# Root tips versus leaves of tomato (Solanum lycopersicum): negative-ion metabolite differences

This compares root tips with leaves from the same untreated control tomato plants, sampled on day 5. The plants served as controls in an experiment on acetoin and 2,3-butanediol produced by engineered Bacillus subtilis. Both tissues were extracted in methanol-water and profiled by untargeted UHPLC-MS.

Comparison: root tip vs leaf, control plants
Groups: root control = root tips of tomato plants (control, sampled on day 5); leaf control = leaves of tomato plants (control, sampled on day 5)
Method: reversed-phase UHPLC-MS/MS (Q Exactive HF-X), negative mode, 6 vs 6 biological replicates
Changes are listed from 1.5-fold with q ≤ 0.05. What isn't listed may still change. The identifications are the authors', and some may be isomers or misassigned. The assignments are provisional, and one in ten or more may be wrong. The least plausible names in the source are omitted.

Of 35 compounds compared, 14 were higher and 10 lower in “root control” than in “leaf control”.

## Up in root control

| name | fold change | consistent replicates | q |
| --- | --- | --- | --- |
| beta1-Tomatidine | 87× | 6/6 | 7e-12 |
| Glutamic acid | 22× | 6/6 | 8e-08 |
| 2-Oxoglutaric acid | 12× | 6/6 | 3e-07 |
| 4-Hydroxybenzoyl glucose | 5.8× | 6/6 | 1e-08 |
| 9,10,13-TriHOME | 5× | 6/6 | 2e-06 |
| Syringic acid | 4.8× | 6/6 | 6e-05 |
| Indole-3-acetic acid | 4.6× | 6/6 | 6e-05 |
| 16-Hydroxyhexadecanoic acid | 3.3× | 6/6 | 1e-06 |
| LPE 16:0 | 3.2× | 6/6 | 0.001 |
| Rhamnose | 3× | 6/6 | 6e-05 |
| Cytidine | 2.4× | 6/6 | 0.0006 |
| 9-OxoODE | 1.8× | 6/6 | 0.02 |
| Pseudouridine | 1.6× | 6/6 | 0.005 |

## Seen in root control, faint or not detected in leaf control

| metabolite | replicates detected |
| --- | --- |
| Dehydrotomatine | 6/6 |

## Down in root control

| metabolite | fold change | consistent replicates | q |
| --- | --- | --- | --- |
| Kaempferol 3-O-rutinoside | 46× | 6/6 | 6e-05 |
| Tyrosine | 45× | 6/6 | 2e-05 |
| 3-O-Feruloylquinic acid | 16× | 6/6 | 0.01 |
| 1-O-Caffeoylglucose | 13× | 6/6 | 2e-06 |
| myo-Inositol | 11× | 6/6 | 4e-07 |
| Abscisic acid | 5.4× | 6/6 | 1e-05 |
| N-Acetylglutamic acid | 2.9× | 6/6 | 0.0003 |
| Malic acid | 2.2× | 6/6 | 6e-05 |
| Phenylalanine | 2× | 6/6 | 7e-05 |
| Ketoleucine | 2× | 6/6 | 0.008 |

Root tips are richer in the tomatine-related glycoalkaloid beta1-tomatidine, and dehydrotomatine was not detected in leaves. Root tips also show more glutamic acid and 2-oxoglutaric acid. Leaves hold far more kaempferol 3-O-rutinoside, caffeoyl and feruloyl esters, abscisic acid and myo-inositol, consistent with phenylpropanoid-rich aerial tissue.